# Metabolites annotated in mouse cecal contents by negative-mode LC-MS in an MC903 dermatitis model

Cecal contents were collected from mice in which an atopic dermatitis-like skin condition was induced by topical MC903 (calcipotriol, a vitamin D analogue), from untreated controls, and from dermatitis-like mice fed live or heat-killed Ligilactobacillus salivarius Ls.0403, a lactic acid bacterium studied as a probiotic. Metabolites were surveyed by untargeted liquid chromatography-mass spectrometry in negative ionization mode and putatively annotated by mass and fragmentation spectra against databases. The names below are reported for all groups together, without amounts.

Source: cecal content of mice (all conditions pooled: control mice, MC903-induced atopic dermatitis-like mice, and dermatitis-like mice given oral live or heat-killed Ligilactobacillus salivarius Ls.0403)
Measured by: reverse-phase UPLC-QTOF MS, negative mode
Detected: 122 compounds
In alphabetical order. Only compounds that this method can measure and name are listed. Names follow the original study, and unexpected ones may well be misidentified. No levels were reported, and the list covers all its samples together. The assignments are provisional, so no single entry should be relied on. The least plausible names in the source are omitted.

12alpha-Hydroxy-3-oxo-5beta-cholanoic acid
3-(3-Hydroxyphenyl)propanoic acid
3-Hydroxy-3-methylglutaric acid
3-Oxocholic acid
4-Pyridoxic acid
5-Hydroxyindoleacetic acid
Acetoacetic acid
Adenosine
Adrenic acid
Ala-Ala
Ala-Asp
AMP
Asn-Tyr
Aspartic acid
Azelaic acid
Caffeic acid
Citrulline
CMP
dAMP
dCMP
Deoxycholic acid
Deoxyinosine
dGMP
Dihydrocaffeic acid
Docosahexaenoic acid
Docosapentaenoic acid
Dodecanedioic acid
dTDP-rhamnose
Enterodiol
FAD
Ferulic acid
Galacturonic acid
gamma-Glu-Gln
gamma-Glu-Tyr
Glu-Ala
Glu-Glu
Glu-Ile
Glu-Leu
Glu-Met
Glu-Phe
Glu-Val
Glutamic acid
Glutamine
Gly-Leu
Gly-Lys
Gly-Phe
Glycerol 3-phosphate
Glycerophosphoinositol
Glycitein
GMP
Homovanillic acid
Hydroxyphenyllactic acid
Ile-Asp
Ile-Ile
Ile-Phe
Ile-Pro
Ile-Tyr
Ile-Val
Indolelactic acid
Inosine
Leu-Ala
Leu-Glu
Leu-Ile
Leu-Leu
Leu-Lys
Leu-Thr
Linolenic acid
Lithocholic acid
LPC 14:0
LPC 16:0
LPC 16:1
LPC 18:0
LPC 18:2
LPC 22:6
LPE 16:0
LPE 16:1
LPE 18:0
LPE 20:4
LPG 18:1
Lumichrome
Malic acid
Met-Ala
Met-Ile
Met-Val
N-Acetylaspartic acid
N-Acetylglucosamine
N-Acetylglutamic acid
N-Acetylmethionine
N-Acetylneuraminic acid
N-Acetyltryptophan
N-Acetyltyrosine
N-Glycolylneuraminic acid
NAD+
Nicotinic acid
Pantetheine
Pantothenic acid
Phe-Asp
Phe-Glu
Phe-Ile
PI 18:0_20:4
Protocatechuic acid
Pseudouridine
Riboflavin
Ribulose 5-phosphate
Sedoheptulose 7-phosphate
Ser-Phe
Ser-Thr
Taurine
Thr-Asn
Thr-Leu
Thr-Tyr
Threonine
Trp-Asn
Trp-Ile
UDP-glucose
UDP-N-acetylgalactosamine
UMP
Uric acid
Val-Asp
Val-Leu
Val-Phe
Val-Val

Many short peptides appear, as expected from protein digestion in the gut, along with bile acids modified by gut bacteria such as deoxycholic and lithocholic acid. Plant-derived compounds such as glycitein, enterodiol, ferulic and caffeic acid probably come from the soy and grain in the chow and from microbial processing of it. Most annotations are putative, and isomeric dipeptides in particular cannot be told apart reliably.